Title: Hexitol

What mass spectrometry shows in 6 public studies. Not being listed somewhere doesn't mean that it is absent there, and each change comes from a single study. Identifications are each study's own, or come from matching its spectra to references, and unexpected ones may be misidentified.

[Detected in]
stem (Fraxinus pennsylvanica); 1 study
liver (Homo sapiens); 1 study
monocytes (Homo sapiens); 1 study
Jurkat cells (Homo sapiens); 1 study
MOLT-16 cells (Homo sapiens); 1 study
promastigotes (Leishmania donovani); 1 study
blood plasma (Mus musculus); 1 study